# Shoot metabolite changes in Lotus uliginosus var. LE G27 after stepwise salt exposure

Lotus uliginosus (greater birdsfoot trefoil) is a forage legume suited to wet, acidic soils. Soil-grown plants received nutrient solution with NaCl increased stepwise to 50, 100 and 150 mM every 4 days from day 8, and were compared with unsalted controls. Whole shoots were collected after 32 days and their polar metabolites measured by GC-TOF-MS.

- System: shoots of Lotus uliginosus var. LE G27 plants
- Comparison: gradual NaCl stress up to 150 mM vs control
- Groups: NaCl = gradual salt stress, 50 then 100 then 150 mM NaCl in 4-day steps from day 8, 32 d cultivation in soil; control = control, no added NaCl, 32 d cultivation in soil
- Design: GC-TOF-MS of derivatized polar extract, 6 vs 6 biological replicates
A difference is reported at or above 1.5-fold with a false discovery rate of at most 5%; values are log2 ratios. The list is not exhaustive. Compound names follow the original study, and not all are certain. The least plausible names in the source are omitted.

Of 43 compounds compared, 9 were higher and 15 lower in “NaCl” than in “control”.

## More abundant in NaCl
Pinitol: +4.0, 6/6 agree; Serine: +3.3, 6/6 agree; 4-O-Methyl-myo-inositol: +1.8, 6/6 agree; Glycerophosphoglycerol: +1.7, 6/6 agree; Glucaric acid: +1.6, 6/6 agree; myo-Inositol: +1.3, 6/6 agree; Sucrose: +1.3, 6/6 agree; Methyl glucoside: +1.1, 6/6 agree; Galactaric acid: +0.8, 5/5 agree.

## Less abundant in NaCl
Fumaric acid: -2.1, 6/6 agree; Fructose: -1.7, 5/6 agree; beta-Alanine: -1.7, 6/6 agree; Threonic acid: -1.6, 6/6 agree; Citric acid: -1.6, 6/6 agree; cis-Aconitic acid: -1.5, 6/6 agree; 2-Isopropylmalic acid: -1.2, 6/6 agree; Erythronic acid: -1.1, 6/6 agree; 4-Hydroxycinnamic acid: -1.0, 6/6 agree; Ferulic acid: -0.9, 6/6 agree; Glutamic acid: -0.9, 6/6 agree; Galactinol: -0.8, 6/6 agree; Glucose: -0.8, 5/6 agree; GABA: -0.8, 6/6 agree; Putrescine: -0.7, 6/6 agree.

Pinitol and 4-O-methyl-myo-inositol, both methylated inositols that can act as compatible solutes, rise under salt along with myo-inositol itself. Serine rises strongly. Several organic acids of the TCA cycle, and the phenolic acids 4-hydroxycinnamic and ferulic acid, decrease.